Title: Serum metabolites of chow-fed mice one hour after alpelisib dosing versus before

Chow-fed mice were given the PI3Kα inhibitor alpelisib (BYL719). Serum from tail blood was compared between 1 h after dosing and the 0 h draw. PI3K signaling carries the insulin signal, so inhibiting it blunts insulin action and typically raises blood glucose.

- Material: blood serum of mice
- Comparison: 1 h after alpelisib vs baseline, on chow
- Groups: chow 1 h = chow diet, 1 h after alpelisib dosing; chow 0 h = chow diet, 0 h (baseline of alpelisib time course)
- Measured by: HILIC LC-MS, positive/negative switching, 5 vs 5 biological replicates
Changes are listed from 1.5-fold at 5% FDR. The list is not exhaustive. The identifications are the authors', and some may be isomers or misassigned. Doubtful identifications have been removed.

Of 162 compounds tested, 4 were higher and 2 lower in “chow 1 h” than in “chow 0 h”.

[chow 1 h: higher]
- Alpelisib; 420×, q=7e-05
- Hexose phosphate; 2.4×, q=0.05
- Glucose; 1.8×, q=0.009
- Glyceric acid; 1.5×, q=0.009

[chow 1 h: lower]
- Serine; 1.8×, q=7e-05
- Asparagine; 1.7×, q=0.007

Alpelisib itself rises sharply after dosing. Glucose and hexose phosphate increase with it, in line with the hyperglycemia expected when PI3K-dependent insulin signaling is blocked.